Sphingolipid species in human AGS gastric carcinoma cells latently infected with Epstein-Barr virus

AGS-EBV cells are human AGS gastric adenocarcinoma cells that carry Epstein-Barr virus in its latent state, a model for EBV-associated gastric cancer. Lipids were extracted from untreated cell pellets and measured by reversed-phase LC-MS in positive ion mode. The reported species are ceramides, hexosylceramides, dihexosylceramides and sphingomyelins.

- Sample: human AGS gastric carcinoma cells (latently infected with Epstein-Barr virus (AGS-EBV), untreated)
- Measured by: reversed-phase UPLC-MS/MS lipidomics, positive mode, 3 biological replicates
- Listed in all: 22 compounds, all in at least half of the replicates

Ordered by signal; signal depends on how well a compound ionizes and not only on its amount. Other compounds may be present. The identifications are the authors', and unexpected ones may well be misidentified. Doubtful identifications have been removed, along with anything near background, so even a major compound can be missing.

| Rank | Compound |
| --- | --- |
| 1 | Cer 18:1;O2/16:0 |
| 2 | SM 38:1;O2 |
| 3 | Hex2Cer 18:1;O2/16:0 |
| 4 | Cer 18:1;O2/14:0 |
| 5 | Cer 18:1;O2/24:1 |
| 6 | Cer 18:1;O2/24:0 |
| 7 | SM 40:2;2O |
| 8 | Cer 18:2;O2/16:0 |
| 9 | Cer 18:1;O2/22:0 |
| 10 | Cer 18:1;O2/18:0 |
| 11 | HexCer 18:2;O2/16:0 |
| 12 | Cer 17:1;O2/16:0 |
| 13 | Cer 18:1;O2/24:2 |
| 14 | Cer 18:1;O2/22:1 |
| 15 | Cer 18:1;O2/23:0 |
| 16 | Cer 18:1;O2/26:0;O |
| 17 | Hex2Cer 18:1;O2/24:1 |
| 18 | Hex2Cer 18:1;O2/24:0 |
| 19 | HexCer 18:1;O2/22:0 |
| 20 | Cer 18:1;O2/20:0 |
| 21 | HexCer 18:1;O2/24:1 |
| 22 | HexCer 18:1;O2/24:0 |

The most intense species are C16 ceramide and SM 38:1. Very-long-chain ceramides with 22 to 24 carbon acyl chains are also detected at lower signal. Intensities are not directly comparable across lipid classes.